## Gln-Thr

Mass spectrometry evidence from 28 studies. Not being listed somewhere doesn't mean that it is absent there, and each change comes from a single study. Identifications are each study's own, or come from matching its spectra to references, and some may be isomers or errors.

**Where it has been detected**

feces (Homo sapiens): 4 studies
feces (Mus musculus): 3 studies
colon contents (Mus musculus): 3 studies
liver (Mus musculus): 3 studies
intestinal contents (Larimichthys crocea): 2 studies
intestinal contents (Acrossocheilus fasciatus): 1 study
whole body (Anopheles coluzzii with Plasmodium falciparum): 1 study
hindgut (Cyprinus carpio): 1 study
hindgut (Cyprinus carpio with Aeromonas hydrophila): 1 study
larva (Danio rerio): 1 study
cecum (Gallus gallus): 1 study
colon (Homo sapiens): 1 study
left atrial appendage (Homo sapiens): 1 study
colon (Macaca fascicularis): 1 study
intestinal contents (Micropterus salmoides): 1 study
colonic contents (Mus musculus): 1 study
liver (Rattus norvegicus): 1 study
colon (Rattus norvegicus): 1 study

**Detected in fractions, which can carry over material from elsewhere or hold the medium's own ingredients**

cultured cells, extracellular vesicles (Shewanella oneidensis): 1 study

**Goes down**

LB broth culture supernatant for Sphingomonas paucimobilis; Sphingomonas paucimobilis-conditioned vs uninoculated LB medium: 1.8-fold (n=3)